**Metabolites detected in negative-ion mode in mandarin (Citrus reticulata cv. Wokan) fruit pith**

Fruit pith, the spongy white core of the fruit, was sampled from healthy and Huanglongbing-affected Wokan mandarin trees at stages from early cell division to ripening, 30 to 240 days after flowering. Huanglongbing is caused by the phloem-limited bacterium 'Candidatus Liberibacter asiaticus' and produces lopsided, poorly coloured fruit. Extracts were profiled by untargeted reverse-phase liquid chromatography–mass spectrometry in negative-ion mode, and this list covers all samples together.

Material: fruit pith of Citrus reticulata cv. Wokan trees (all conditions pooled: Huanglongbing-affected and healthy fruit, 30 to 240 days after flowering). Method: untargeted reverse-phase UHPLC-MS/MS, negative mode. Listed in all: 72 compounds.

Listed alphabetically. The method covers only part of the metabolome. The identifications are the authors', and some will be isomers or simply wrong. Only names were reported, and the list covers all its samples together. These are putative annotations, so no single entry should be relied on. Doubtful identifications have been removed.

13-HODE
13-HOTrE
2-Isopropylmalic acid
2-Oxoglutaric acid
Abscisic acid
Aminobutyric acid
Ascorbic acid
Asparagine
Aspartic acid
Chlorogenic acid
Citramalic acid
Citric acid
Didymin
Eriocitrin
Ferulic acid O-hexoside
FMN
Fructose
Galactose
gamma-Glu-Leu
GDP-mannose
Gluconic acid
Glucose 6-phosphate
Glucuronic acid
Glutamic acid
Glutathione disulfide
Guanosine
Hesperetin
Histidine
Inosine
Isoquercitrin
Jasmonic acid
Limocitrin O-hexoside
LPC 14:0
LPC 16:0
LPC 16:1
LPC 18:0
LPC 18:1
LPC 18:2
LPC 18:3
LPE 16:1
LPE 18:0
LPE 18:1
LPE 18:2
LPE 18:3
Malic acid
N-Acetylglutamic acid
N-Feruloyltyramine
NAD+
Naringin
Neohesperidin
Nicotianamine
Ornithine
Pantothenic acid
Protocatechuic acid
Pyroglutamic acid
Quercetin O-glucoside
Quinic acid
Raffinose
Salicylic acid
Salicylic acid 2-O-glucoside
Serine
Sinapic acid
Sinapoyl hexoside
Threonic acid
Thymidine
trans-Aconitic acid
Tyrosine
UDP-galactose
UDP-N-acetylglucosamine
UMP
Uridine
Xanthine

The list includes several citrus flavanone glycosides, such as naringin, neohesperidin, eriocitrin and didymin, along with central organic acids like citric, malic and 2-oxoglutaric acid. Many lysophosphatidylcholines and lysophosphatidylethanolamines were also detected, as were the defence-related hormones salicylic acid, jasmonic acid and abscisic acid.